## Metabolite changes in Qingfengai rice grains between 28 and 42 days after flowering

Grains of the indica rice cultivar Qingfengai were collected from field-grown plants at 28 days after flowering, around desiccation, and at 42 days, when they are mature and dormant. Polar metabolites from freeze-dried grain powder were derivatized and measured by GC-MS. Amounts are relative and per unit of dry grain powder.

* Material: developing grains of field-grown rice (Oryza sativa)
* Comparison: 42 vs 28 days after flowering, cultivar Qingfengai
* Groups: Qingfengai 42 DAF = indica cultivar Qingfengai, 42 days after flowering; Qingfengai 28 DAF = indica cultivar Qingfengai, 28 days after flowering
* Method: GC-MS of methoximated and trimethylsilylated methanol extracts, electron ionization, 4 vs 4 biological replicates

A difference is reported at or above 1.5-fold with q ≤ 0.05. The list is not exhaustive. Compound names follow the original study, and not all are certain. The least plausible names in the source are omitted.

Of 30 compounds tested, 1 was higher and 3 lower in “Qingfengai 42 DAF” than in “Qingfengai 28 DAF”.

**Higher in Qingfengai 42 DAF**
Galactose: 1.6x.

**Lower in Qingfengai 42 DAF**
Phosphate: 5.5x; Galactinol: 1.8x; Dehydroascorbic acid: 1.6x.

Four compounds pass the test between these late stages. Free phosphate shows the largest drop, galactinol and dehydroascorbic acid are also lower, and galactose is modestly higher.